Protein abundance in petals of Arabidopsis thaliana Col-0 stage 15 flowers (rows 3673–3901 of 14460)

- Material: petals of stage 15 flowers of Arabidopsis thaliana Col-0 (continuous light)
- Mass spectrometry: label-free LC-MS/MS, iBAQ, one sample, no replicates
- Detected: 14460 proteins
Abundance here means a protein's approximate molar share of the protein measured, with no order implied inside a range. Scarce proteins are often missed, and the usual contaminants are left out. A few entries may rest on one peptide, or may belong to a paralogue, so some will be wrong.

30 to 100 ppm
gene,accession,description
4CLL9,Q84P23,4-coumarate--CoA ligase-like 9
AAP1,Q42400,Amino acid permease 1
ABC1K1,Q8RWG1,"Protein ACTIVITY OF BC1 COMPLEX KINASE 1, chloroplastic"
ABCB27,Q0WML0,ABC transporter B family member 27
ACBP1,Q9SM23,Acyl-CoA-binding domain-containing protein 1
AHL10,O22812,AT-hook motif nuclear-localized protein 10
AHP2,Q9ZNV8,Histidine-containing phosphotransfer protein 2
ALB3,Q8LBP4,"Inner membrane protein ALBINO3, chloroplastic"
AP3,P35632,Floral homeotic protein APETALA 3
APP2,Q8RY11,Aminopeptidase P2
ASN3,Q9LFU1,Asparagine synthetase [glutamine-hydrolyzing] 3
At1g02813,AT1G02813,Uncharacterized protein
At1g03030,AT1G03030,(thale cress) hypothetical protein
At1g03900,Q681Q7,Uncharacterized protein At1g03900
At1g10510,AT1G10510,Emb2004
At1g18660,AT1G18660,(thale cress) hypothetical protein
At1g19450,Q93YP9,Sugar transporter ERD6-like 4
At1g29980,AT1G29980,Uncharacterized protein T1P2.9
At1g51730,AT1G51730,Ubiquitin-conjugating enzyme family protein
AT1G56050,AT1G56050,
At1g65150,AT1G65150,T23K8.6
At1g76020,AT1G76020,Thioredoxin-like fold domain-containing protein
At1g80030,AT1G80030,AT1G80030 protein
At2g04900,AT2G04900,Transmembrane protein 256 homolog
AT2G17930,AT2G17930,
At2g22400,AT2G22400,Uncharacterized protein At2g22400
At2g25530,AT2G25530,AFG1-like ATPase family protein
At2g32580,AT2G32580,"Transmembrane protein, putative (DUF1068)"
At2g41380,AT2G41380,(thale cress) hypothetical protein
At2g47340,AT2G47340,Pectinesterase inhibitor domain-containing protein
At2g47370,AT2G47370,Calcium-dependent phosphotriesterase superfamily protein
At3g04620,AT3G04620,(thale cress) hypothetical protein
At3g07180,AT3G07180,GPI transamidase component PIG-S-like protein
At3g07640,AT3G07640,(thale cress) hypothetical protein
At3g08680,Q9C9Y8,Probable inactive receptor kinase At3g08680
At3g12010,AT3G12010,C18orf8
AT3G15480,AT3G15480,
At3g15980,Q8L828,Coatomer subunit beta'-3
At3g24530,AT3G24530,AAA-type ATPase family protein / ankyrin repeat family protein
At3g24670,Q9LJ42,Probable pectate lyase 10
AT3G42850,AT3G42850,
At3g44150,AT3G44150,Expp1 protein
At3g44380,AT3G44380,Water stress and hypersensitive response domain-containing protein
At3g45770,Q8LCU7,"Enoyl-[acyl-carrier-protein] reductase, mitochondrial"
At3g58600,AT3G58600,Adaptin ear-binding coat-associated protein 1 NECAP-1
At3g59500,AT3G59500,Integral membrane HRF1 family protein
At3g59780,AT3G59780,Rhodanese/Cell cycle control phosphatase superfamily protein
AT3G61540,AT3G61540,
At3g62560,AT3G62560,small monomeric GTPase
At4g08310,AT4G08310,AT4G08310 protein
At4g10050,AT4G10050,Protein phosphatase methylesterase 1
At4g11060,Q84J78,"Single-stranded DNA-binding protein, mitochondrial"
At4g19150,AT4G19150,Ankyrin repeat family protein
AT4G20760,AT4G20760,
At4g27450,AT4G27450,(thale cress) hypothetical protein
At4g28480,AT4G28480,DNAJ heat shock family protein
At4g29590,AT4G29590,S-adenosyl-L-methionine-dependent methyltransferases superfamily protein
At4g31810,Q8RXN4,Small ribosomal subunit protein mS47
At4g32590,AT4G32590,2Fe-2S ferredoxin-type domain-containing protein
AT4G39960,AT4G39960,
At5g02280,AT5G02280,Trafficking protein particle complex subunit
At5g03430,AT5G03430,FAD synthase
At5g12410,AT5G12410,THUMP domain-containing protein
At5g14720,AT5G14720,Uncharacterized protein At5g14720
At5g16400,Q9XFH9,"Thioredoxin F2, chloroplastic"
AT5G16550,AT5G16550,
At5g18420,AT5G18420,CCR4-NOT transcription complex subunit 11
At5g35170,Q8VYL1,"Adenylate kinase 5, chloroplastic"
At5g40080,AT5G40080,Uncharacterized protein
At5g42470,AT5G42470,BRISC and BRCA1-A complex member 2
At5g47570,Q9FGK0,"NADH dehydrogenase [ubiquinone] 1 beta subcomplex subunit 8, mitochondrial"
At5g48220,AT5G48220,indole-3-glycerol-phosphate synthase
At5g49215,AT5G49215,Pectin lyase-like superfamily protein
At5g49540,AT5G49540,ER membrane protein complex subunit 6
At5g53650,AT5G53650,Transmembrane protein
At5g55720,Q9FM66,Putative pectate lyase 21
At5g58100,AT5G58100,Transmembrane protein
At5g58200,AT5G58200,Phosphoesterase
AT5G58740,AT5G58740,
At5g64816,Q8L8Q8,Uncharacterized protein At5g64816
BCHC2,F4IG73,BEACH domain-containing protein C2
BGAL15,Q9C6W4,Beta-galactosidase 15
BIM2,Q9CAA4,Transcription factor BIM2
CBSDUF1,Q67XQ0,DUF21 domain-containing protein At4g14240
CDC5,P92948,Cell division cycle 5-like protein
CESA3,Q941L0,Cellulose synthase A catalytic subunit 3 [UDP-forming]
CIPK8,Q9STV4,CBL-interacting serine/threonine-protein kinase 8
CLC-C,Q96282,Chloride channel protein CLC-c
CLPR2,Q9XJ36,"ATP-dependent Clp protease proteolytic subunit-related protein 2, chloroplastic"
CML50,Q9FYE4,Probable calcium-binding protein CML50
COBL7,Q8GZ17,COBRA-like protein 7
COQ3,O49354,"Ubiquinone biosynthesis O-methyltransferase, mitochondrial"
CPSF160,Q9FGR0,Cleavage and polyadenylation specificity factor subunit 1
CSN2,Q8W207,COP9 signalosome complex subunit 2
CSU1,Q9SY88,E3 ubiquitin-protein ligase CSU1
CUL4,Q8LGH4,Cullin-4
CXE7,Q9ZQ91,Probable carboxylesterase 7
CXXS1,Q8LDI5,Thioredoxin-like protein CXXS1
CYB561A,Q8L856,Transmembrane ascorbate ferrireductase 1
CYP71B2,O65788,Cytochrome P450 71B2
DEGP9,Q9FL12,Protease Do-like 9
DEX1,F4IYM4,Protein DEFECTIVE IN EXINE FORMATION 1
DHAPRD,Q9SCX9,"Glycerol-3-phosphate dehydrogenase [NAD(+)] 1, chloroplastic"
DRP2A,Q9SE83,Dynamin-2A
EIF4B1,Q9LIN5,Eukaryotic translation initiation factor 4B1
ENODL5,Q9LII0,Early nodulin-like protein 5
ERF070,Q9C995,Ethylene-responsive transcription factor ERF070
FEY,F4JJR8,Dehydrogenase/reductase SDR family member FEY
FLA14,Q9LTW9,Fasciclin-like arabinogalactan protein 14
FLU,Q940U6,"Protein FLUORESCENT IN BLUE LIGHT, chloroplastic"
FPS2,Q43315,Farnesyl pyrophosphate synthase 2
FUC1,Q8GW72,Alpha-L-fucosidase 1
GASA14,Q9LFR3,Gibberellin-regulated protein 14
GNA1,Q9LFU9,Glucosamine 6-phosphate N-acetyltransferase
GNTI,Q9XGM8,"Alpha-1,3-mannosyl-glycoprotein 2-beta-N-acetylglucosaminyltransferase"
GPA1,P18064,Guanine nucleotide-binding protein alpha-1 subunit
GT7,O81007,Putative glycosyltransferase 7
HDA9,Q8H0W2,Histone deacetylase 9
HGL1,AT3G23640,
HMGCL,O81027,"Hydroxymethylglutaryl-CoA lyase, mitochondrial"
HSP90-3,P51818,Heat shock protein 90-3
IPK,Q8H1F7,Isopentenyl phosphate kinase
IQD2,Q93ZH7,Protein IQ-DOMAIN 2
KELP,O65155,RNA polymerase II transcriptional coactivator KELP
LFR,Q9LS90,Armadillo repeat-containing protein LFR
LOG2,Q9S752,Probable E3 ubiquitin-protein ligase LOG2
LPPG,Q6NLA5,Lipid phosphate phosphatase gamma
LST8-1,Q9LV27,Target of rapamycin complex subunit LST8-1
MAN6,Q9LZV3,"Mannan endo-1,4-beta-mannosidase 6"
MEFG2,F4IW10,"Elongation factor G-2, mitochondrial"
MNS3,Q93Y37,"Mannosyl-oligosaccharide 1,2-alpha-mannosidase MNS3"
MORF1,O49429,"Multiple organellar RNA editing factor 1, mitochondrial"
MSR2,Q0WPA5,Protein MANNAN SYNTHESIS-RELATED 2
MSRB3,Q9M0Z6,Peptide methionine sulfoxide reductase B3
NF-YC11,AT3G12480,
NFS2,Q93WX6,"Cysteine desulfurase 1, chloroplastic"
NHL10,Q9SJ52,NDR1/HIN1-like protein 10
NIC1,Q8S8F9,Nicotinamidase 1
NIP1-2,Q8LFP7,Aquaporin NIP1-2
NYC1,Q93ZA0,"Probable chlorophyll(ide) b reductase NYC1, chloroplastic"
OBAP1B,Q8GWR2,Oil body-associated protein 1B
OEP64,Q9LVH5,"Outer envelope protein 64, chloroplastic"
PAP18,Q9LJU7,Purple acid phosphatase 18
PAP4,Q9LU85,"Probable plastid-lipid-associated protein 4, chloroplastic"
PAT24,Q52T38,Protein S-acyltransferase 24
PBB2,Q7DLS1,Proteasome subunit beta type-7-B
PCNA2,Q9ZW35,Proliferating cell nuclear antigen 2
PDP3,Q9FNE4,PWWP domain-containing protein 3
PEPR1,Q9SSL9,Leucine-rich repeat receptor-like protein kinase PEPR1
PER37,Q9LDN9,Peroxidase 37
PER53,Q42578,Peroxidase 53
PES2,Q9LW26,"Phytyl ester synthase 2, chloroplastic"
PEX11A,Q9FZF1,Peroxisomal membrane protein 11A
PFK7,Q9C5J7,ATP-dependent 6-phosphofructokinase 7
PME28,Q3E8Z8,Putative pectinesterase/pectinesterase inhibitor 28
POSF21,Q04088,Probable transcription factor PosF21
PP2A3,Q07100,Serine/threonine-protein phosphatase PP2A-3 catalytic subunit
PP7,Q9FN02,Serine/threonine-protein phosphatase 7
PSBR,P27202,"Photosystem II 10 kDa polypeptide, chloroplastic"
PTC52,Q8W496,"Protochlorophyllide-dependent translocon component 52, chloroplastic"
RBX1A,Q940X7,RING-box protein 1a
RE,B9DFK5,"Protein RETICULATA, chloroplastic"
RER2,Q9C9Z3,"Protein RETICULATA-RELATED 2, chloroplastic"
RFS2,Q94A08,Probable galactinol--sucrose galactosyltransferase 2
RH53,Q9LUW5,"DEAD-box ATP-dependent RNA helicase 53, mitochondrial"
RPL2-N,P93311,"Large ribosomal subunit protein uL2mz, N-terminal part"
rpl22,P56795,Large ribosomal subunit protein uL22c
RPS17D,Q9LZ17,Small ribosomal subunit protein eS17w
SAG13,Q9ZW18,Senescence-associated protein 13
SBE2.1,O23647,"1,4-alpha-glucan-branching enzyme 2-1, chloroplastic/amyloplastic"
SC35,Q9FMG4,Serine/arginine-rich splicing factor SC35
SCPL20,Q8L7B2,Serine carboxypeptidase-like 20
SCPL46,Q8VY01,Serine carboxypeptidase-like 46
SDH7A,Q9C5E8,"Succinate dehydrogenase subunit 7A, mitochondrial"
SEC23A,Q84WV4,Protein transport protein SEC23 A
SF1,Q9LU44,Splicing factor-like protein 1
SPPA,Q9C9C0,"Serine protease SPPA, chloroplastic"
SQS1,P53799,Squalene synthase 1
SRK2D,Q39192,Serine/threonine-protein kinase SRK2D
SURF1,Q9SE51,Surfeit locus protein 1
TGD3,Q9AT00,"Protein TRIGALACTOSYLDIACYLGLYCEROL 3, chloroplastic"
TH2,F4KFT7,"Bifunctional TH2 protein, mitochondrial"
TIC100,Q8LPR8,Protein TIC 100
TMN6,Q9C720,Transmembrane 9 superfamily member 6
TOL3,Q9LPL6,TOM1-like protein 3
TOM20-3,P82874,Mitochondrial import receptor subunit TOM20-3
TOM6,Q9XIA7,Mitochondrial import receptor subunit TOM6 homolog
U2B'',O22922,U2 small nuclear ribonucleoprotein B''
UBC32,Q9LSP7,Ubiquitin-conjugating enzyme E2 32
UBP1B,Q9LQI9,Oligouridylate-binding protein 1B
UBP3,O24454,Ubiquitin carboxyl-terminal hydrolase 3
UGD1,Q9FZE1,UDP-glucose 6-dehydrogenase 1
UGT71C5,Q9FE68,UDP-glycosyltransferase 71C5
VAC14,Q9ZU97,Protein VAC14 homolog
VHA-a1,Q8RWZ7,V-type proton ATPase subunit a1
VIP1,Q9MA75,Transcription factor VIP1
VRN1,Q8L3W1,B3 domain-containing transcription factor VRN1
WDL4,Q9SJ62,Protein WVD2-like 4

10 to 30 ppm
gene,accession,description
ASA1,P32068,"Anthranilate synthase alpha subunit 1, chloroplastic"
At1g21400,Q9LPL5,"2-oxoisovalerate dehydrogenase subunit alpha 1, mitochondrial"
At1g80500,AT1G80500,Trafficking protein particle complex subunit 2
At2g01070,AT2G01070,Lung seven transmembrane receptor family protein
At2g40600,AT2G40600,Appr-1-p processing enzyme family protein
At3g15450,AT3G15450,Aluminum induced protein with YGL and LRDR motifs
At4g07390,Q8VY63,Mannose-P-dolichol utilization defect 1 protein homolog 2
At4g15630,Q8L8Z1,CASP-like protein 1E1
AT4G17140,AT4G17140,
At4g37330,AT4G37330,Cytochrome P450 like protein
At5g24760,Q8LEB2,Alcohol dehydrogenase-like 6
At5g63440,Q8GWQ6,UPF0235 protein At5g63440
AZG1,Q9SRK7,Adenine/guanine permease AZG1
B''DELTA,Q9SLI8,Probable serine/threonine protein phosphatase 2A regulatory subunit B''delta
CLASP,Q8RWY6,CLIP-associated protein
CUL3A,Q9ZVH4,Cullin-3A
CYS3,Q41906,Cysteine proteinase inhibitor 3
D14,Q9SQR3,Strigolactone esterase D14
DDL,Q8W4D8,FHA domain-containing protein DDL
GLUTRBP,Q9LU39,"Glutamyl-tRNA reductase-binding protein, chloroplastic"
MKK1,Q94A06,Mitogen-activated protein kinase kinase 1
NAT3,Q8GZD4,Nucleobase-ascorbate transporter 3
NDC1,Q8GXR9,"Alternative NAD(P)H-ubiquinone oxidoreductase C1, chloroplastic/mitochondrial"
NPR5,Q9ZVC2,Regulatory protein NPR5
QCT,Q84WV9,Glutaminyl-peptide cyclotransferase
ROH1A,Q9CAK4,Protein ROH1A
RPL10A,Q93VT9,Large ribosomal subunit protein uL16z
SCL33,Q9SEU4,Serine/arginine-rich SC35-like splicing factor SCL33
SCRL20,P82639,Putative defensin-like protein 236
SSL7,Q9SD04,Protein STRICTOSIDINE SYNTHASE-LIKE 7
TIC56,Q7Y1W1,"Protein TIC 56, chloroplastic"